**GDP-L-fucose**

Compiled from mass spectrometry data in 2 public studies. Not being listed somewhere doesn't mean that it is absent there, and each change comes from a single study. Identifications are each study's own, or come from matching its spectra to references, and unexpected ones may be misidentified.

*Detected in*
  ovary (Capra hircus) [1 study]
  uterus (Capra hircus) [1 study]
  glioblastoma (Mus musculus) [1 study]